Title: Metabolites in serum of control mice from a gastrointestinal cancer immunotherapy model (negative-ion LC-MS)

Serum was taken from control mice in a mouse model used to test findings linking gut microbes and blood metabolites to resistance to anti-PD-1/PD-L1 therapy in MSI-H/dMMR gastrointestinal cancer. Metabolites were extracted with cold methanol and measured by untargeted reverse-phase LC-MS in negative ion mode.

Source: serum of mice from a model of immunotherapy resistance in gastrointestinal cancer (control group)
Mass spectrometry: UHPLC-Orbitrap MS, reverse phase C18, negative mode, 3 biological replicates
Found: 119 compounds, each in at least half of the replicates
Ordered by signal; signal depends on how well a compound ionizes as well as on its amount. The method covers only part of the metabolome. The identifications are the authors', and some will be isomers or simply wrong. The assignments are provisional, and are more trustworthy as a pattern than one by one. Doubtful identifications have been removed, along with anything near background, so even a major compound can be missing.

Linoleic acid
Docosahexaenoic acid
Citric acid
Arachidonic acid
Lactic acid
alpha-Linolenic acid
Heptadecanoic acid
FA 20:2
LPE 22:6
FA 20:3
FA 22:5
FA 20:1
EPA
Indoxyl sulfate
FA 22:4
trans-Aconitic acid
FA 17:1
Leucine
Taurocholic acid
LPE 18:0
Histidine
Cholesterol sulfate
4-Vinylphenol sulfate
Taurine
Tauro-beta-muricholic acid or Tauro-alpha-muricholic acid
Phenylacetylglycine
FA 24:6
Isoleucine
Lauric acid
Myristoleic acid
PI 16:0_20:4
Glutamine
Hydroxyphenyllactic acid
3-Hydroxy-3-methylglutaric acid
FA 24:5
Pantothenic acid
LPI 18:0
PI 18:1_20:4
16(17)-EpDPE
4-Pyridoxic acid
Glucose
2,3-Dihydroxybenzoic acid
LPE 20:5
3-Oxocholic acid
LPE 20:3
Ketoleucine
Cholic acid
FA 22:3
2-Hydroxyglutaric acid
3-Hydroxyisovaleric acid
LPE 20:2
Gluconic acid
PI 18:0_18:2
N-Acetylornithine
LPE 22:5
Allantoin
Ascorbic acid
Threonine
Hexanoylglycine
Glutaric acid
N-Acetylphenylalanine
Uracil
2-Oxoglutaric acid
FA 15:1
LPG 18:2
Asp-His
4-Hydroxybenzoic acid
Glutamic acid
9,10-EpOME
Thymidine
FA 22:2
Creatinine
Xylose
2-Aminoadipic acid
PE 16:0_20:4
Creatine
3-Phosphoglyceric acid
trans-4-Hydroxyproline
Capric acid
LPG 22:6
Citrulline
3-(2-Hydroxyphenyl)propanoic acid
LPE 22:4
Caffeic acid
PE 16:0_18:2
GABA
1-Methylhydantoin
LPS 22:6
Glucose 6-phosphate
Hippuric acid
Deoxyribose
Aspartic acid
Hydrocinnamic acid
Deoxyuridine
Orotic acid
PG 16:0_18:2
2,3-Bisphosphoglyceric acid
PG 18:1_22:6
Kynurenic acid
Glu-Ile
PG 18:2_22:6
LPG 20:4
Hexadecanedioic acid
PG 18:1_18:2
Caproic acid
AMP
Glu-Ser
Glucaric acid
2-Hydroxy-4-(methylthio)butanoic acid
Carnosine
Lumichrome
Gly-Pro
3-Hydroxydecanoic acid
Glycocholic acid
LPS 18:2
Erythritol
Hydroxycaprylic acid
Oxoadipic acid
3-Methoxy-4-hydroxyphenylglycol sulfate

Polyunsaturated fatty acids are prominent near the top, led by linoleic acid and followed by docosahexaenoic and arachidonic acid. Taurine-conjugated bile acids, including muricholic acid species that are typical of mice, are among the detected compounds.